Nitrogen stress versus nutrient-replete growth in the haptophyte Prymnesium polylepis: targeted positive-mode metabolites

Prymnesium (Chrysochromulina) polylepis was grown in nutrient-replete L1 medium or with nitrate lowered to 5 µM. Stressed cultures were harvested once growth had slowed relative to replete controls. Intracellular metabolites were quantified per cell by targeted LC-MS/MS in positive ion mode. L1 medium supplies vitamins including thiamine and cyanocobalamin (vitamin B12).

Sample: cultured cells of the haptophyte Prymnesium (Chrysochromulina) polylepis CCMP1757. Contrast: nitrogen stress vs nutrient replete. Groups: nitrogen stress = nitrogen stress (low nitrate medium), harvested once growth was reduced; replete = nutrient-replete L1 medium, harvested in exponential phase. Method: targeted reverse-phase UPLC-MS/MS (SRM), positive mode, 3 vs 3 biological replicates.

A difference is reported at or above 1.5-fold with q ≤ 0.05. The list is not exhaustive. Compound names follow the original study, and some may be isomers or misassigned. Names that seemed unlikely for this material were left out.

Of 54 compounds compared, 29 were higher and 9 lower in “nitrogen stress” than in “replete”.

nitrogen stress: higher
N-Acetylglucosamine; 13×, 3/3 agree
Thiamine; 7×, 3/3 agree
Tryptamine; 5.9×, 3/3 agree
Anthranilic acid; 5.6×, 3/3 agree
Cyanocobalamin; 5.3×, 3/3 agree
Hypoxanthine; 4.7×, 3/3 agree
Cysteine; 4×, 3/3 agree
Kynurenine; 3.9×, 3/3 agree
Trehalose; 3.2×, 3/3 agree
Folic acid; 3.1×, 3/3 agree
Riboflavin; 3×, 3/3 agree
Dimethylsulfoniopropionate; 3×, 3/3 agree
Carnitine; 2.9×, 3/3 agree
Hydroxyproline; 2.8×, 3/3 agree
Lysine; 2.8×, 3/3 agree
Ornithine; 2.7×, 3/3 agree
Spermidine; 2.7×, 3/3 agree
Cytosine; 2.6×, 3/3 agree
Adenosine; 2.6×, 3/3 agree
Homocysteine; 2.5×, 3/3 agree
Glycerol 3-phosphate; 2.5×, 3/3 agree
Histidine; 2.5×, 3/3 agree
5'-Methylthioadenosine; 2.5×, 3/3 agree
4-Amino-5-hydroxymethyl-2-methylpyrimidine; 2.4×, 3/3 agree
Ectoine; 2.3×, 3/3 agree
Argininosuccinic acid; 2.3×, 3/3 agree
5-Hydroxytryptophan; 2.2×, 3/3 agree
Indole-3-acetic acid; 2.2×, 3/3 agree
Guanine; 1.6×, 3/3 agree

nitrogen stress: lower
Valine; 4×, 3/3 agree
Deoxycytidine; 3.2×, 3/3 agree
Glutathione disulfide; 3×, 3/3 agree
Betaine; 3×, 3/3 agree
Leucine; 2.8×, 3/3 agree
Arginine; 2.8×, 3/3 agree
Methionine; 2.7×, 3/3 agree
Isoleucine; 2.4×, 3/3 agree
Tyrosine; 2.2×, 3/3 agree

Several free amino acids were lower under nitrogen stress, including valine, leucine, isoleucine, arginine and methionine, while dimethylsulfoniopropionate and many other compounds were higher. Thiamine and cyanocobalamin are both supplied in the medium, so their rise may reflect uptake and retention by slower-dividing cells. The cultures were not axenic, so bacteria may contribute some metabolites.